# Isoleucine (entries 1 to 207 of 621)

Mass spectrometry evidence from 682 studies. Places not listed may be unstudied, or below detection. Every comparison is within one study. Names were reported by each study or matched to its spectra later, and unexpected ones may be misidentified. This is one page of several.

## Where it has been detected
* blood plasma (Homo sapiens) — 48 studies
* blood serum (Mus musculus) — 40 studies
* blood serum (Homo sapiens) — 39 studies
* feces (Mus musculus) — 30 studies
* liver (Mus musculus) — 24 studies
* feces (Homo sapiens) — 23 studies
* blood plasma (Mus musculus) — 14 studies
* colon contents (Mus musculus) — 10 studies
* cecal contents (Mus musculus) — 8 studies
* heart (Mus musculus) — 8 studies
* blood serum (Rattus norvegicus) — 8 studies
* blood (Homo sapiens) — 7 studies
* urine (Homo sapiens) — 7 studies
* brain (Mus musculus) — 7 studies
* leaf (Arabidopsis thaliana) — 6 studies
* saliva (Homo sapiens) — 6 studies
* rumen fluid (Bos taurus) — 5 studies
* cultured cells (Saccharomyces cerevisiae) — 5 studies
* blood plasma (Bos taurus) — 4 studies
* milk (Bos taurus) — 4 studies
* cecal contents (Gallus gallus) — 4 studies
* red blood cells (Homo sapiens) — 4 studies
* kidney (Mus musculus) — 4 studies
* longissimus dorsi muscle (Ovis aries) — 4 studies
* cecal contents (Rattus norvegicus) — 4 studies
* feces (Rattus norvegicus) — 4 studies
* liver (Rattus norvegicus) — 4 studies
* blood serum (Sus scrofa) — 4 studies
* root (Arabidopsis thaliana) — 3 studies
* cultured cells (Escherichia coli) — 3 studies
* HEK293 cells (Homo sapiens) — 3 studies
* breast milk (Homo sapiens) — 3 studies
* cultured cells (Klebsiella pneumoniae) — 3 studies
* cerebral cortex (Mus musculus) — 3 studies
* RAW264.7 cells (Mus musculus) — 3 studies
* cultured cells (Salmonella enterica) — 3 studies
* tuber (Solanum tuberosum) — 3 studies
* cultured cells (Staphylococcus aureus) — 3 studies
* hindgut (Apis mellifera) — 2 studies
* leaf (Arabidopsis thaliana with Pseudomonas syringae) — 2 studies
* shoot (Arabidopsis thaliana) — 2 studies
* cultured cells (Bacillus siamensis) — 2 studies
* blood serum (Bos taurus) — 2 studies
* cultured cells (Candida glabrata) — 2 studies
* blood serum (Capra hircus) — 2 studies
* larva (Danio rerio) — 2 studies
* head (Drosophila melanogaster) — 2 studies
* blood plasma (Gallus gallus) — 2 studies
* follicular fluid (Homo sapiens) — 2 studies
* seminal plasma (Homo sapiens) — 2 studies
* sputum (Homo sapiens) — 2 studies
* Jurkat cells (Homo sapiens) — 2 studies
* cultured cells (Komagataella phaffii) — 2 studies
* blood plasma (Macaca mulatta with Plasmodium knowlesi) — 2 studies
* root (Medicago sativa) — 2 studies
* placenta (Mus musculus) — 2 studies
* bone marrow-derived macrophages (Mus musculus) — 2 studies
* skeletal muscle (Mus musculus) — 2 studies
* gastrocnemius muscle (Mus musculus) — 2 studies
* immortalized bone marrow-derived macrophages (Mus musculus) — 2 studies
* quadriceps muscle (Mus musculus) — 2 studies
* embryonic fibroblasts (Mus musculus) — 2 studies
* seed (Oryza sativa) — 2 studies
* grain (Oryza sativa) — 2 studies
* rumen fluid (Ovis aries) — 2 studies
* blood serum (Ovis aries) — 2 studies
* cultured cells (Pseudomonas putida) — 2 studies
* esophagus (Rattus norvegicus) — 2 studies
* blood plasma (Rattus norvegicus) — 2 studies
* cultured cells (Schizosaccharomyces pombe) — 2 studies
* cultured cells (Streptococcus pneumoniae) — 2 studies
* milk (Sus scrofa) — 2 studies
* leaf (Triticum aestivum) — 2 studies
* cultured cells (Acidithiobacillus ferrooxidans) — 1 study
* cultured cells (Acinetobacter baumannii) — 1 study
* coral fragment (Acropora digitifera) — 1 study
* salivary gland (Aedes aegypti) — 1 study
* cultured cells (Alexandrium pacificum) — 1 study
* leaf (Amaranthus caudatus) — 1 study
* seed (Amaranthus caudatus) — 1 study
* leaf (Amaranthus cruentus) — 1 study
* seed (Amaranthus cruentus) — 1 study
* leaf (Amaranthus hypochondriacus) — 1 study
* seed (Amaranthus hypochondriacus) — 1 study
* jejunal contents (Anas platyrhynchos) — 1 study
* feces (Andrias davidianus) — 1 study
* leaf (Arabidopsis thaliana with Botrytis cinerea) — 1 study
* whole plant (Arabidopsis thaliana) — 1 study
* seedling (Arabidopsis thaliana) — 1 study
* cell suspension culture (Arabidopsis thaliana) — 1 study
* aerial parts (Arabidopsis thaliana) — 1 study
* seed (Arabidopsis thaliana) — 1 study
* root (Arachis hypogaea) — 1 study
* shoot (Arachis hypogaea) — 1 study
* mycelium (Aspergillus fumigatus) — 1 study
* fruiting body (Auricularia heimuer) — 1 study
* grain (Avena sativa) — 1 study
* coelomic fluid (Azumapecten farreri) — 1 study
* cultured cells (Bacteria) — 1 study
* taproot (Beta vulgaris) — 1 study
* midgut (Bombyx mori) — 1 study
* Malpighian tubules (Bombyx mori) — 1 study
* rumen fluid (Bos grunniens) — 1 study
* milk (Bos grunniens) — 1 study
* liver (Bos taurus) — 1 study
* rumen epithelium (Bos taurus) — 1 study
* feces (Bos taurus) — 1 study
* jejunal contents (Bos taurus) — 1 study
* rectal contents (Bos taurus) — 1 study
* colostrum (Bos taurus) — 1 study
* mammary epithelial cells (Bos taurus) — 1 study
* urine (Bos taurus) — 1 study
* mammary gland (Bos taurus) — 1 study
* leaf (Bougainvillea spectabilis) — 1 study
* mesophyll cells (Brassica napus) — 1 study
* shoot (Brassica napus) — 1 study
* root (Brassica rapa) — 1 study
* milk (Bubalus bubalis) — 1 study
* whole organism (Caenorhabditis elegans) — 1 study
* young adult (Caenorhabditis elegans) — 1 study
* leaf (Camellia sinensis) — 1 study
* tea infusion (Camellia sinensis) — 1 study
* milk (Camelus bactrianus) — 1 study
* cultured cells (Candida albicans) — 1 study
* biofilm (Candida albicans) — 1 study
* biofilm (Candida albicans with Staphylococcus aureus) — 1 study
* blood serum (Canis lupus familiaris) — 1 study
* inflorescence (Cannabis sativa) — 1 study
* skeletal muscle (Capra hircus) — 1 study
* skin (Capra hircus) — 1 study
* rumen fluid (Capra hircus) — 1 study
* milk (Capra hircus) — 1 study
* feces (Capra hircus) — 1 study
* cultured cells (Caulobacter vibrioides) — 1 study
* cultured cells (Chaetoceros affinis) — 1 study
* seed (Chenopodium album) — 1 study
* seed (Chenopodium formosanum) — 1 study
* seed (Chenopodium quinoa) — 1 study
* cultured cells (Chlamydomonas reinhardtii) — 1 study
* cultured cells (Chlorella) — 1 study
* cultured cells (Chlorella sp.) — 1 study
* pistil (Clematis) — 1 study
* cultured cells (Comamonas testosteroni) — 1 study
* CHO cells (Cricetulus griseus) — 1 study
* needle (Cryptomeria fortunei) — 1 study
* leaf (Cucumis sativus) — 1 study
* larva (Danio rerio with Streptococcus pneumoniae) — 1 study
* tuber (Dioscorea polystachya) — 1 study
* bulbil (Dioscorea polystachya) — 1 study
* synthetic cloud water microcosm (Dioszegia hungarica with Pseudomonas syringae with Pseudomonas graminis with Rhodococcus qingshengii) — 1 study
* cultured cells (Ditylum sp.) — 1 study
* carcass (Drosophila melanogaster) — 1 study
* gut (Drosophila melanogaster) — 1 study
* whole body (Drosophila melanogaster) — 1 study
* hemolymph (Drosophila melanogaster) — 1 study
* muscle (Drosophila melanogaster) — 1 study
* cultured cells (Dunaliella sp.) — 1 study
* gut (Eisenia fetida) — 1 study
* milk (Equus asinus) — 1 study
* blood plasma (Equus caballus) — 1 study
* milk (Equus caballus) — 1 study
* blood serum (Felis catus) — 1 study
* feces (Felis catus) — 1 study
* root (Fragaria x ananassa) — 1 study
* fruit (Fragaria x ananassa) — 1 study
* blood plasma (Gallus gallus with Mycoplasma synoviae) — 1 study
* blood serum (Gallus gallus) — 1 study
* jejunal contents (Gallus gallus) — 1 study
* liver (Gallus gallus) — 1 study
* subcutaneous adipose tissue (Gallus gallus domesticus) — 1 study
* fruit peel (Garcinia mangostana) — 1 study
* fruit flesh (Garcinia mangostana) — 1 study
* tuber (Gastrodia elata with Heyndrickxia coagulans) — 1 study
* cultured cells (Gephyrocapsa oceanica) — 1 study
* mycelium (Glomerella cingulata) — 1 study
* hypocotyl (Glycine max with Rhizoctonia solani) — 1 study
* root (Glycine max) — 1 study
* tempeh (Glycine max with Rhizopus sp.) — 1 study
* leaf (Glycine soja) — 1 study
* root (Glycine soja) — 1 study
* liver (Homo sapiens) — 1 study
* iPSC-derived cardiomyocytes (Homo sapiens) — 1 study
* HONE-1 cells (Homo sapiens) — 1 study
* HL-60 cells (Homo sapiens) — 1 study
* T47D cells (Homo sapiens) — 1 study
* MT-4 cells (Homo sapiens) — 1 study
* HAP1 cells (Homo sapiens) — 1 study
* granulosa cells (Homo sapiens) — 1 study
* KGN cells (Homo sapiens) — 1 study
* NCI-H2452 cells (Homo sapiens) — 1 study
* vaginal secretion (Homo sapiens) — 1 study
* brain organoids (Homo sapiens) — 1 study
* H1792 cells (Homo sapiens) — 1 study
* colostrum (Homo sapiens) — 1 study
* U2OS cells (Homo sapiens) — 1 study
* diabetic foot ulcer (Homo sapiens with Staphylococcus aureus) — 1 study
* colon (Homo sapiens) — 1 study
* THLE-2 cells (Homo sapiens) — 1 study
* RPTEC/TERT1 cells (Homo sapiens) — 1 study
* monocytes (Homo sapiens) — 1 study
* nasal mucosa (Homo sapiens) — 1 study
* adipose tissue (Homo sapiens) — 1 study
* glioma cells (Homo sapiens) — 1 study
* pluripotent stem cells (Homo sapiens) — 1 study
* definitive endoderm (Homo sapiens) — 1 study
* kidney (Homo sapiens) — 1 study
* biliary organoids (Homo sapiens) — 1 study